# TG 18:2_18:2_20:1

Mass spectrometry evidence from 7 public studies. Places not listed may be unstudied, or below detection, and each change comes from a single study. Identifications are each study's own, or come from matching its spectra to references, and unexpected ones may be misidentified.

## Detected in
- shoot (Arabidopsis thaliana) [2 studies]
- kidney marrow (Danio rerio) [1 study]
- blood plasma (Mus musculus) [1 study]
- milk (Mus musculus) [1 study]
- colon contents (Mus musculus) [1 study]
- colon contents (Mus musculus with Trichinella spiralis) [1 study]
- abdominal subcutaneous adipose tissue (Sus scrofa) [1 study]
- perivascular adipose tissue (Sus scrofa) [1 study]
- bone marrow adipose tissue (Sus scrofa) [1 study]
- mesenteric adipose tissue (Sus scrofa) [1 study]
- epicardial adipose tissue (Sus scrofa) [1 study]
- omental adipose tissue (Sus scrofa) [1 study]
- subcutaneous adipose tissue (Sus scrofa) [1 study]
- intermuscular adipose tissue (Sus scrofa) [1 study]
- mammary adipose tissue (Sus scrofa) [1 study]
- pericardial adipose tissue (Sus scrofa) [1 study]
- perirenal adipose tissue (Sus scrofa) [1 study]
- retroperitoneal adipose tissue (Sus scrofa) [1 study]
- spleen-associated adipose tissue (Sus scrofa) [1 study]

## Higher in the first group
- 30 ng/ml tunicamycin vs 0.003% DMSO mock, ire1a ire1b double mutant — shoots of 14-day-old Arabidopsis thaliana seedlings grown in vitro — 2.8x (n=6)
- 100 ng/ml tunicamycin vs 0.01% DMSO mock, ire1a ire1b double mutant — shoots of 14-day-old Arabidopsis thaliana seedlings grown in vitro — 15x (n=6)
- ire1a ire1b double mutant vs wild type, both on 30 ng/ml tunicamycin — shoots of 14-day-old Arabidopsis thaliana seedlings grown in vitro — 3.1x (n=6)
- ire1a ire1b double mutant vs wild type, both on 100 ng/ml tunicamycin — shoots of 14-day-old Arabidopsis thaliana seedlings grown in vitro — 14x (n=6)
- tunicamycin (100 ng/ml) vs DMSO, ire1a ire1b double mutant — shoots of 14-day-old Arabidopsis thaliana seedlings grown in vitro — 5.2x (n=6)
- ire1a ire1b double mutant vs wild type, both on tunicamycin — shoots of 14-day-old Arabidopsis thaliana seedlings grown in vitro — 3.9x (n=6)

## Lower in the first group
- IRE1A-complemented vs ire1a ire1b double mutant, both on tunicamycin — shoots of 14-day-old Arabidopsis thaliana seedlings grown in vitro — 2.7x (n=6)
- IRE1B-complemented vs ire1a ire1b double mutant, both on tunicamycin — shoots of 14-day-old Arabidopsis thaliana seedlings grown in vitro — 2.9x (n=6)